Soluble metabolites in Arabidopsis thaliana Col-0 rosette leaves at the start of the light period

Arabidopsis thaliana is a C3 plant that takes up CO2 during the day. It serves here as a reference for the CAM plant Agave. Rosette leaves of Col-0 plants grown for three weeks on soil under a 14-hour light and 10-hour dark cycle were harvested at lights-on, 24 hours after the previous dawn. Ethanol extracts were trimethylsilylated and analysed by GC-MS.

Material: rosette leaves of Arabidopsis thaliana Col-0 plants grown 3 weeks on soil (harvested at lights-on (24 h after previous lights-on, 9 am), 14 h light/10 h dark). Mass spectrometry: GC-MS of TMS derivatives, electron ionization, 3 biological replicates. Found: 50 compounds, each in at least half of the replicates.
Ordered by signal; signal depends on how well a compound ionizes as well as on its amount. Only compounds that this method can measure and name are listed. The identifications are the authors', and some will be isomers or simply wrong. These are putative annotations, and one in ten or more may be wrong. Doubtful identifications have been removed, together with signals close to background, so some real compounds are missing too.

1. Fumaric acid
2. Sucrose
3. alpha-Linolenic acid
4. Ethanolamine
5. beta-Sitosterol
6. Palmitic acid
7. Glucose
8. MG 16:0
9. Linoleic acid
10. Sinapic acid
11. Glycerol
12. Malic acid
13. myo-Inositol
14. Aspartic acid
15. Glutamic acid
16. Stearic acid
17. Glycerol 3-phosphate
18. Campesterol
19. MG 18:3
20. Lauric acid
21. Serine
22. Galactose
23. Oleic acid
24. Threonine
25. Glutamine
26. Citric acid
27. Glyceric acid
28. Threose
29. Fructose
30. Succinic acid
31. alpha-Tocopherol
32. MG 18:2
33. Galactinol
34. Valine
35. Threonic acid 1,4-lactone
36. Galactosylglycerol
37. beta-Alanine
38. Asparagine
39. Threonic acid
40. Digalactosylglycerol
41. Raffinose
42. Inositol 1-phosphate
43. Phenylalanine
44. Ascorbic acid
45. Azelaic acid
46. 2-Phosphoglyceric acid
47. 5-Hydroxyferulic acid
48. Tryptophan
49. Indole-3-carbinol
50. Xylonolactone

Fumaric acid is far more abundant than malic acid. This fits the known use of fumarate as a major carbon store in Arabidopsis leaves. Sucrose, membrane fatty acids and sterols, and sinapic acid, a precursor of the sinapate esters typical of Brassicaceae, are also prominent.